## Free glucosylceramides in newborn mouse epidermis: Fatp1 transgene rescue versus Fatp4 mutant

Mice lacking the acyl-CoA synthetase FATP4 (wrfr allele) have a defective epidermal barrier because ultralong-chain fatty acids are poorly activated for lipid synthesis. Here the mutant is compared with Fatp4 mutants that carry a transgene expressing the related enzyme FATP1 from the human involucrin promoter, which is active in suprabasal keratinocytes. The glucosylceramide fraction of unbound epidermal lipids from newborn pups was measured by direct-infusion mass spectrometry.

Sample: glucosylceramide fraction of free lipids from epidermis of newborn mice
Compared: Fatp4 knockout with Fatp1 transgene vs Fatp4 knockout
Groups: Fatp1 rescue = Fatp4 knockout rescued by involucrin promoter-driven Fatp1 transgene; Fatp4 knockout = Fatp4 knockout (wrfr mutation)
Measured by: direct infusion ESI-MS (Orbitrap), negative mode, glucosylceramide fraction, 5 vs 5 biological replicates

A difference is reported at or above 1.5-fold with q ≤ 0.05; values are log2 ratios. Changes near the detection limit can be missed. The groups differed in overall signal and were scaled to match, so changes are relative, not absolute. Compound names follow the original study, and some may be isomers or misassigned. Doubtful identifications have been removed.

Of 46 compounds tested, 12 were higher and 5 lower in “Fatp1 rescue” than in “Fatp4 knockout”.

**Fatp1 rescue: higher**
GlcCer 18:0;O2/26:0; +3.6, 5/5 agree
GlcCer 17:0;O2/26:0 or GlcCer 18:0;O2/25:0; +2.6, 5/5 agree
GlcCer 18:0;O2/24:0; +2.1, 5/5 agree
GlcCer 18:0;O3/26:0; +1.8, 5/5 agree
GlcCer 17:1;O2/26:0 or GlcCer 18:1;O2/25:0; +1.5, 5/5 agree
GlcCer 18:1;O2/32:0;O(FA 18:2); +1.4, 5/5 agree
GlcCer 17:1;O2/16:0;(2OH); +1.2, 5/5 agree
GlcCer 17:1;O2/34:1;O(FA 18:2) or GlcCer 18:1;O2/33:1;O(FA 18:2); +1.2, 5/5 agree
GlcCer 18:0;O3/25:0; +1.0, 5/5 agree
GlcCer 18:1;O2/27:0 or GlcCer 17:1;O2/28:0; +0.8, 5/5 agree
GlcCer 17:1;O2/32:0;O(FA 18:2) or GlcCer 18:1;O2/31:0;O(FA 18:2); +0.8, 5/5 agree
GlcCer 18:0;O2/27:1;(2OH) or GlcCer 18:1;O2/27:0;(2OH); +0.7, 4/5 agree

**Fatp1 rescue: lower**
GlcCer 18:1;O2/26:1;(2OH); -1.1, 5/5 agree
GlcCer 18:1;O2/22:0;(2OH); -1.1, 5/5 agree
GlcCer 18:1;O2/24:1;(2OH); -1.0, 5/5 agree
GlcCer 18:1;O2/24:0;(2OH) or GlcCer 16:1;O2/26:0;(3OH); -1.0, 5/5 agree
GlcCer 18:1;O2/26:1; -0.6, 5/5 agree

Transgenic FATP1 raises the saturated dihydrosphingosine- and phytosphingosine-based glucosylceramides with 24–26-carbon acyl chains, as well as linoleate-esterified omega-hydroxy (EOS-type) species. Several sphingosine glucosylceramides with 2-hydroxy acyl chains fall. These are the same species that shift in the opposite direction in untreated mutants, consistent with FATP1 substituting for FATP4 in ultralong-chain fatty acid use.